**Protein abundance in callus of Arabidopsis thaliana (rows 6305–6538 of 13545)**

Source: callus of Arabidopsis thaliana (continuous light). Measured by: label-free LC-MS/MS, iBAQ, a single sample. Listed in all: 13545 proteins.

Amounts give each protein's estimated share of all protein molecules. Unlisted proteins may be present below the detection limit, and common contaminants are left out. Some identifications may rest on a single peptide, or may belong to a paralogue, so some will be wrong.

  LIG4 (DNA ligase 4): 9 ppm
  At1g55265 (Uncharacterized protein): 9 ppm
  HVT1 (DExH-box ATP-dependent RNA helicase DExH6): 9 ppm
  At1g71480 (Nuclear transport factor 2 (NTF2) family protein): 9 ppm
  MYB73 (Transcription factor MYB73): 9 ppm
  At1g26660 (Prefoldin chaperone subunit family protein): 9 ppm
  FLP2 (Flowering-promoting factor 1-like protein 2): 9 ppm
  At5g57230 (Thioredoxin superfamily protein): 9 ppm
  GLCAT14A (Beta-glucuronosyltransferase GlcAT14A): 9 ppm
  At5g16150 (Plastidic glucose transporter 4): 9 ppm
  At3g07565 (Myb-like domain-containing protein): 9 ppm
  PME20 (Probable pectinesterase/pectinesterase inhibitor 20): 9 ppm
  At3g20100 (Uncharacterized protein): 8.9 ppm
  At3g09480 (Histone H2B.5): 8.9 ppm
  At3g30380 (Alpha/beta-Hydrolases superfamily protein): 8.9 ppm
  EMB2761 (Threonine--tRNA ligase, chloroplastic/mitochondrial 2): 8.9 ppm
  At5g51880 (Fe2OG dioxygenase domain-containing protein): 8.9 ppm
  At2g25560 (At2g25560/F13B15.22): 8.9 ppm
  GBF3 (G-box-binding factor 3): 8.9 ppm
  At5g52010 (C2H2-type domain-containing protein): 8.9 ppm
  PHL (Protein PHYTOCHROME-DEPENDENT LATE-FLOWERING): 8.9 ppm
  ISPE (4-diphosphocytidyl-2-C-methyl-D-erythritol kinase, chloroplastic): 8.9 ppm
  CSLD3 (Cellulose synthase-like protein D3): 8.9 ppm
  GAUT13 (Probable galacturonosyltransferase 13): 8.9 ppm
  MES14 (Putative methylesterase 14, chloroplastic): 8.9 ppm
  At1g44770 (At1g44770): 8.9 ppm
  UNG (Uracil-DNA glycosylase, mitochondrial): 8.9 ppm
  At5g63010 (Diphthine methyltransferase): 8.9 ppm
  At5g06770 (Zinc finger CCCH domain-containing protein 52): 8.9 ppm
  HIPP05 (Heavy metal-associated isoprenylated plant protein 5): 8.9 ppm
  PAP9 (Probable plastid-lipid-associated protein 9, chloroplastic): 8.9 ppm
  GXM3 (Glucuronoxylan 4-O-methyltransferase 3): 8.9 ppm
  At2g25530 (AFG1-like ATPase family protein): 8.9 ppm
  CESA1 (Cellulose synthase A catalytic subunit 1 [UDP-forming]): 8.9 ppm
  PCH1 (Protein PHOTOPERIODIC CONTROL OF HYPOCOTYL 1): 8.9 ppm
  At3g59830 (non-specific serine/threonine protein kinase): 8.9 ppm
  M3KE1 (MAP3K epsilon protein kinase 1): 8.9 ppm
  At1g66180 (Peptidase A1 domain-containing protein): 8.9 ppm
  RH36 (DEAD-box ATP-dependent RNA helicase 36): 8.9 ppm
  ML1 (Protein MEI2-like 1): 8.9 ppm
  AT5G59830: 8.9 ppm
  RLP4 (Receptor-like protein 4): 8.9 ppm
  PBL19 (Probable serine/threonine-protein kinase PBL19): 8.9 ppm
  At5g22120 (Uncharacterized protein At5g22120): 8.9 ppm
  At5g51140 (RNA pseudouridine synthase 7): 8.8 ppm
  At5g35200 (Putative clathrin assembly protein At5g35200): 8.8 ppm
  HEN4 (KH domain-containing protein HEN4): 8.8 ppm
  AT3G49800: 8.8 ppm
  At4g01650 (Polyketide cyclase / dehydrase and lipid transport protein): 8.8 ppm
  CYP28 (Peptidyl-prolyl cis-trans isomerase CYP28, chloroplastic): 8.8 ppm
  PAT10 (Protein S-acyltransferase 10): 8.8 ppm
  ADF6 (Actin-depolymerizing factor 6): 8.8 ppm
  GEK1 (D-aminoacyl-tRNA deacylase): 8.8 ppm
  ARR2 (Two-component response regulator ARR2): 8.8 ppm
  At4g27380 (AT4g27380/M4I22_190): 8.8 ppm
  PXN (Peroxisomal nicotinamide adenine dinucleotide carrier): 8.8 ppm
  ENAP1 (Trihelix transcription factor ENAP1): 8.8 ppm
  At1g23120 (Polyketide cyclase/dehydrase and lipid transport superfamily protein): 8.8 ppm
  PIP5K1 (Phosphatidylinositol 4-phosphate 5-kinase 1): 8.8 ppm
  GAUT3 (Probable galacturonosyltransferase 3): 8.8 ppm
  B'THETA (Serine/threonine protein phosphatase 2A 57 kDa regulatory subunit B' theta isoform): 8.8 ppm
  ALKBH1C (DNA N(6)-methyladenine demethylase ALKBH1C): 8.8 ppm
  TIM23-1 (Mitochondrial import inner membrane translocase subunit TIM23-1): 8.8 ppm
  GFAT1 (Glutamine--fructose-6-phosphate aminotransferase [isomerizing] 1): 8.8 ppm
  At2g47060 (Probable receptor-like protein kinase At2g47060): 8.8 ppm
  CHR24 (Protein CHROMATIN REMODELING 24): 8.8 ppm
  AT5G50340: 8.8 ppm
  At1g54790 (GDSL esterase/lipase At1g54790): 8.8 ppm
  RKL1 (Probable inactive receptor kinase At1g48480): 8.8 ppm
  SKIP22 (F-box protein SKIP22): 8.8 ppm
  AHL21 (AT-hook motif nuclear-localized protein 21): 8.8 ppm
  SWC2 (SWR1 complex subunit 2): 8.7 ppm
  BAM8 (Beta-amylase 8): 8.7 ppm
  DPB3-1 (DNA polymerase II subunit B3-1): 8.7 ppm
  At1g06500 (AT1G06500 protein): 8.7 ppm
  At4g40050 (Signal transducer, putative (DUF3550/UPF0682)): 8.7 ppm
  GLUTRBP (Glutamyl-tRNA reductase-binding protein, chloroplastic): 8.7 ppm
  At5g27820 ((thale cress) hypothetical protein): 8.7 ppm
  MAPR4 (Membrane-associated progesterone-binding protein 4): 8.7 ppm
  CIPK26 (CBL-interacting serine/threonine-protein kinase 26): 8.7 ppm
  At5g60840 (Uncharacterized protein): 8.7 ppm
  ATMAP4K: 8.7 ppm
  TON1B (Protein TONNEAU 1b): 8.7 ppm
  At3g48540 (dCMP deaminase): 8.7 ppm
  At1g24010 (Uncharacterized protein At1g24010): 8.7 ppm
  ATG8F (Autophagy-related protein 8f): 8.7 ppm
  At2g32020 (N-acetyltransferase domain-containing protein): 8.7 ppm
  At5g42060 (Mediator-associated protein 3): 8.7 ppm
  At3g61480 (Quinoprotein amine dehydrogenase, beta chain-like RIC1-like guanyl-nucleotide exchange factor): 8.7 ppm
  At4g22740 (Glycine-rich protein): 8.7 ppm
  At5g18190 (Putative casein kinase): 8.7 ppm
  At1g10140 (At1g10140): 8.7 ppm
  At4g29870 (At4g29870): 8.7 ppm
  EZA1 (Histone-lysine N-methyltransferase EZA1): 8.7 ppm
  At1g29220 (Transcriptional regulator family protein): 8.7 ppm
  At4g13550 (Uncharacterized protein At4g13550): 8.7 ppm
  ULP1B (Putative ubiquitin-like-specific protease 1B): 8.7 ppm
  POB1 (BTB/POZ domain-containing protein POB1): 8.7 ppm
  NEDP1 (NEDD8-specific protease 1): 8.7 ppm
  PDIL5-3 (Protein disulfide-isomerase 5-3): 8.7 ppm
  AGL21 (Agamous-like MADS-box protein AGL21): 8.7 ppm
  NUDT9 (Nudix hydrolase 9): 8.7 ppm
  IRK (Probable LRR receptor-like serine/threonine-protein kinase IRK): 8.6 ppm
  SCR (Protein SCARECROW): 8.6 ppm
  At4g34920 (Phosphatidylinositol-specific phospholipase C X domain-containing protein): 8.6 ppm
  AT3G48050: 8.6 ppm
  NIFU2 (NifU-like protein 2, chloroplastic): 8.6 ppm
  VPS34 (Phosphatidylinositol 3-kinase VPS34): 8.6 ppm
  CPK32 (Calcium-dependent protein kinase 32): 8.6 ppm
  At3g05760 (AT3g05760/F10A16_5): 8.6 ppm
  BRI1 (Protein BRASSINOSTEROID INSENSITIVE 1): 8.6 ppm
  SAC1 (Phosphatidylinositol-3-phosphatase SAC1): 8.6 ppm
  VOZ2 (Transcription factor VOZ2): 8.6 ppm
  APC4 (Anaphase-promoting complex subunit 4): 8.6 ppm
  At3g24180 (Non-lysosomal glucosylceramidase): 8.6 ppm
  HPAT3 (Hydroxyproline O-arabinosyltransferase 3): 8.6 ppm
  VPS2.2 (Vacuolar protein sorting-associated protein 2 homolog 2): 8.6 ppm
  CP1 (Calcium-binding protein CP1): 8.6 ppm
  At1g65010 (Putative WEB family protein At1g65010, chloroplastic): 8.6 ppm
  At3g17340 (ARM repeat superfamily protein): 8.6 ppm
  RGI1 (LRR receptor-like serine/threonine-protein kinase RGI1): 8.6 ppm
  At4g17760 ((thale cress) hypothetical protein): 8.6 ppm
  At4g27680 (26S proteasome regulatory particle chain RPT6-like protein): 8.6 ppm
  At1g27150 (T7N9.21): 8.6 ppm
  At3g11560 (Uncharacterized protein At3g11560): 8.6 ppm
  OCT1 (Mitochondrial intermediate peptidase, mitochondrial): 8.6 ppm
  AT1G65540: 8.6 ppm
  PBRP1 (Plant-specific TFIIB-related protein 1): 8.5 ppm
  LA2 (La protein 2): 8.5 ppm
  At2g12550 (Uncharacterized protein At2g12550): 8.5 ppm
  RPSaB (Small ribosomal subunit protein uS2y): 8.5 ppm
  OEP21A (Outer envelope pore protein 21A, chloroplastic): 8.5 ppm
  RNL (tRNA ligase 1): 8.5 ppm
  At5g47310 ((thale cress) hypothetical protein): 8.5 ppm
  At3g54290 (At3g54290): 8.5 ppm
  SAMBA (Protein SAMBA): 8.5 ppm
  CTF2B: 8.5 ppm
  At4g30100 (P-loop containing nucleoside triphosphate hydrolases superfamily protein): 8.5 ppm
  At5g11600 (Uncharacterized protein At5g11600): 8.5 ppm
  At1g18660 ((thale cress) hypothetical protein): 8.5 ppm
  ACR4 (ACT domain-containing protein ACR4): 8.5 ppm
  At4g10620 (Uncharacterized protein): 8.5 ppm
  ZFWD1 (Zinc finger CCCH domain-containing protein 48): 8.5 ppm
  At5g24450 (Transcription factor IIIC, subunit 5): 8.5 ppm
  OFUT15 (O-fucosyltransferase 15): 8.5 ppm
  At3g10880 (Tropomyosin): 8.5 ppm
  At5g23510 (Uncharacterized protein): 8.5 ppm
  MBD9 (Methyl-CpG-binding domain-containing protein 9): 8.5 ppm
  AT3G44850: 8.5 ppm
  At4g17270 (Putative MO25-like protein At4g17270): 8.5 ppm
  At4g11270 (Uncharacterized protein At4g11270): 8.5 ppm
  NSL1 (MACPF domain-containing protein NSL1): 8.4 ppm
  OFUT27 (O-fucosyltransferase 27): 8.4 ppm
  At1g33780 (Electron transporter, putative (DUF179)): 8.4 ppm
  VPS15 (Serine/threonine-protein kinase VPS15): 8.4 ppm
  At5g66810 (CTLH domain-containing protein): 8.4 ppm
  At1g25320 ((thale cress) hypothetical protein): 8.4 ppm
  CKX3 (Cytokinin dehydrogenase 3): 8.4 ppm
  VPS36 (Vacuolar protein sorting-associated protein 36): 8.4 ppm
  ARC5 (Dynamin-like protein ARC5): 8.4 ppm
  VTE4 (Tocopherol O-methyltransferase, chloroplastic): 8.4 ppm
  RBL4 (RHOMBOID-like protein 4): 8.4 ppm
  At1g56290 (CwfJ-like family protein): 8.4 ppm
  At2g22270 (Hematological/neurological-like protein): 8.4 ppm
  SBT2.5 (Subtilisin-like protease SBT2.5): 8.4 ppm
  At1g76065 (LYR motif-containing protein 2): 8.4 ppm
  THO5A (THO complex subunit 5A): 8.4 ppm
  At1g51720 (glutamate dehydrogenase (NADP(+))): 8.4 ppm
  HIPP13 (Heavy metal-associated isoprenylated plant protein 13): 8.4 ppm
  AT1G62110: 8.4 ppm
  SMG7L (Nonsense-mediated mRNA decay factor SMG7-like): 8.4 ppm
  At3g51580 ((thale cress) hypothetical protein): 8.4 ppm
  SPL2 (E3 ubiquitin-protein ligase SPL2): 8.4 ppm
  SYP122 (Syntaxin-122): 8.4 ppm
  DOF5.4 (Dof zinc finger protein DOF5.4): 8.4 ppm
  IMK3 (Probable leucine-rich repeat receptor-like protein kinase IMK3): 8.4 ppm
  VPS28-1 (Vacuolar protein sorting-associated protein 28 homolog 1): 8.4 ppm
  PCMP-H28 (Pentatricopeptide repeat-containing protein At4g21065): 8.4 ppm
  HVA22C (HVA22-like protein c): 8.4 ppm
  At5g05360 (At5g05360): 8.4 ppm
  GONST3 (GDP-mannose transporter GONST3): 8.4 ppm
  EDR2 (Protein ENHANCED DISEASE RESISTANCE 2): 8.4 ppm
  At1g79540 (Pentatricopeptide repeat-containing protein At1g79540): 8.4 ppm
  FCA (Flowering time control protein FCA): 8.4 ppm
  PAT13 (Probable protein S-acyltransferase 13): 8.4 ppm
  At5g18630 (Alpha/beta-Hydrolases superfamily protein): 8.4 ppm
  VPS3 (Vacuolar sorting protein 3): 8.4 ppm
  SHH2 (Protein SAWADEE HOMEODOMAIN HOMOLOG 2): 8.4 ppm
  UBA1B (UBP1-associated proteins 1B): 8.4 ppm
  At2g20050/At2g20040 (Protein phosphatase 2C and cyclic nucleotide-binding/kinase domain-containing protein): 8.4 ppm
  AT4G14840: 8.4 ppm
  INH3 (Protein phosphatase 1 regulatory subunit INH3): 8.4 ppm
  At1g28510 ((thale cress) hypothetical protein): 8.4 ppm
  At2g39805 (Protein YIP): 8.3 ppm
  At5g13830 (rRNA methyltransferase 2, mitochondrial): 8.3 ppm
  XRN2 (5'-3' exoribonuclease 2): 8.3 ppm
  AT5G38720: 8.3 ppm
  PDCB3 (PLASMODESMATA CALLOSE-BINDING PROTEIN 3): 8.3 ppm
  CRK4 (CDPK-related kinase 4): 8.3 ppm
  AGM2 (Arabinogalactan O-methyltransferase 2): 8.3 ppm
  At5g22140 (FAD/NAD(P)-binding oxidoreductase family protein): 8.3 ppm
  At2g39440 (Ribonuclease H2 subunit C-like protein): 8.3 ppm
  DRP1B (Phragmoplastin DRP1B): 8.3 ppm
  RH47 (DEAD-box ATP-dependent RNA helicase 47, mitochondrial): 8.3 ppm
  SRK2E (Serine/threonine-protein kinase SRK2E): 8.3 ppm
  SQE1 (Squalene epoxidase 1): 8.3 ppm
  AUG5 (AUGMIN subunit 5): 8.3 ppm
  At2g40780 (Nucleic acid-binding, OB-fold-like protein): 8.3 ppm
  ARR9 (Two-component response regulator ARR9): 8.3 ppm
  AT5G43870: 8.3 ppm
  At1g78140 (Uncharacterized methyltransferase At1g78140, chloroplastic): 8.3 ppm
  At1g27750 (Ubiquitin system component Cue protein): 8.3 ppm
  WPP1 (WPP domain-containing protein 1): 8.3 ppm
  At5g42660 (TOD1/MUCI70 glycosyltransferase-like domain-containing protein): 8.3 ppm
  At5g50840 (Alpha-taxilin-like protein): 8.3 ppm
  At2g39270 (Probable adenylate kinase 6, chloroplastic): 8.3 ppm
  APSR1 (Protein ALTERED PHOSPHATE STARVATION RESPONSE 1): 8.3 ppm
  AHK3 (Histidine kinase 3): 8.3 ppm
  SYP42 (Syntaxin-42): 8.3 ppm
  At4g03120 (U1 small nuclear ribonucleoprotein C): 8.2 ppm
  FTSH5 (ATP-dependent zinc metalloprotease FTSH 5, chloroplastic): 8.2 ppm
  MYB44 (Transcription factor MYB44): 8.2 ppm
  SD25 (G-type lectin S-receptor-like serine/threonine-protein kinase SD2-5): 8.2 ppm
  PRL2 (Protein pleiotropic regulator PRL2): 8.2 ppm
  AT4G27010: 8.2 ppm
  At2g40815 (Calcium-dependent lipid-binding (CaLB domain) family protein): 8.2 ppm
  AT5G45480: 8.2 ppm
  CCC1 (Cation-chloride cotransporter 1): 8.2 ppm
  TFCC (Tubulin-folding cofactor C): 8.2 ppm
  RPL35 (Large ribosomal subunit protein bL35c): 8.2 ppm
  SCAMP3 (Secretory carrier-associated membrane protein 3): 8.2 ppm
  AT5G48430: 8.2 ppm
  CHR10 (Probable helicase CHR10): 8.2 ppm
  COBL1 (COBRA-like protein 1): 8.2 ppm